Non-polar metabolites in tubers of the early-maturing diploid potato line CE3130 (Solanum tuberosum)

Tubers of the diploid potato line CE3130, which matures early, were harvested from ungrafted greenhouse plants at the end of the plants' vegetation period. Middle slices of unpeeled tubers were ground and extracted with methanol, water and chloroform. The chloroform phase, which holds fatty acids, acylglycerols and sterols, was derivatised and analysed by gas chromatography-mass spectrometry.

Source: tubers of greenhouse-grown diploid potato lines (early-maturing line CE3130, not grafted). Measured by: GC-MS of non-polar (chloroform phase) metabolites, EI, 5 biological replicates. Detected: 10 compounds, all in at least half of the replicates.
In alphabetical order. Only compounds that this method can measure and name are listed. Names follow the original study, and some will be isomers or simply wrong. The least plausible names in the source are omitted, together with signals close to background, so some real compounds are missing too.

  Arachidic acid
  Behenic acid
  Ferulic acid
  Heptadecanoic acid
  Lignoceric acid
  Linoleic acid
  Linolenic acid
  MG 16:0
  MG 18:2
  Stigmasterol

The identified compounds are mostly free fatty acids from C17 to C24, including the very-long-chain saturated arachidic, behenic and lignoceric acids, plus monoacylglycerols and the phytosterol stigmasterol. Because the tubers were not peeled, very-long-chain fatty acids and ferulic acid may partly come from the suberised skin.